Stool metabolites after cholecystectomy with diarrhea versus healthy adults, positive-mode HILIC

Stool from gallstone patients with diarrhea three months after laparoscopic gallbladder removal was compared with stool from healthy adults. Loss of the gallbladder lets bile flow continuously into the gut, and excess bile acids reaching the colon can cause diarrhea. Metabolites were measured by untargeted LC-MS on a hydrophilic interaction column in positive ion mode.

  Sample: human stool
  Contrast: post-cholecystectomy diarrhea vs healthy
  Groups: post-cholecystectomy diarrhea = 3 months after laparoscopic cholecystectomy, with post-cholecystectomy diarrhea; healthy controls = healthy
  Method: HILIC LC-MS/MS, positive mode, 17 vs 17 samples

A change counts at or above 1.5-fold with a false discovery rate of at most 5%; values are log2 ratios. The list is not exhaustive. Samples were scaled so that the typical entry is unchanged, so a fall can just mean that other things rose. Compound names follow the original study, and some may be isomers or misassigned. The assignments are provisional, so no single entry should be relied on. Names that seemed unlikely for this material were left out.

Of 181 compounds tested, 3 were higher and 14 lower in “post-cholecystectomy diarrhea” than in “healthy controls”.

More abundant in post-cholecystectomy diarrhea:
{"Name": "Tryptamine", "Log2 fold change": "+2.1", "Replicates agreeing": "16/17"}
{"Name": "Tyramine", "Log2 fold change": "+0.9", "Replicates agreeing": "16/17"}
{"Name": "Pro-Hyp", "Log2 fold change": "+0.9", "Replicates agreeing": "14/17"}

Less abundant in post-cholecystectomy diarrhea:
{"Metabolite": "Ile-Ile", "Log2 fold change": -1.8, "Replicates agreeing": "16/17"}
{"Metabolite": "Ile-Val", "Log2 fold change": -1.7, "Replicates agreeing": "16/17"}
{"Metabolite": "Arg-Val", "Log2 fold change": -1.6, "Replicates agreeing": "16/17"}
{"Metabolite": "Lys-Ile", "Log2 fold change": -1.4, "Replicates agreeing": "17/17"}
{"Metabolite": "Phe-Val", "Log2 fold change": -1.3, "Replicates agreeing": "16/17"}
{"Metabolite": "Ile-Thr", "Log2 fold change": -1.2, "Replicates agreeing": "17/17"}
{"Metabolite": "Tyr-Ile", "Log2 fold change": -1.1, "Replicates agreeing": "17/17"}
{"Metabolite": "Leu-Gln", "Log2 fold change": -1.1, "Replicates agreeing": "15/17"}
{"Metabolite": "Lys-Ala", "Log2 fold change": -1.1, "Replicates agreeing": "16/17"}
{"Metabolite": "Ala-Thr", "Log2 fold change": -1.1, "Replicates agreeing": "14/17"}
{"Metabolite": "Ile-Ala", "Log2 fold change": -1.1, "Replicates agreeing": "14/17"}
{"Metabolite": "Phe-Thr", "Log2 fold change": -1.0, "Replicates agreeing": "14/17"}
{"Metabolite": "Ser-Ile", "Log2 fold change": -1.0, "Replicates agreeing": "14/17"}
{"Metabolite": "His-Leu", "Log2 fold change": -0.9, "Replicates agreeing": "17/17"}

Tryptamine and tyramine, amines that gut bacteria make by decarboxylating tryptophan and tyrosine, are higher, as is the collagen-derived dipeptide Pro-Hyp. Most other changes are dipeptides, largely containing isoleucine, valine or other hydrophobic residues, that are lower. Patients differ from controls in gallstone disease and surgery as well as diarrhea, and stool was weighed wet.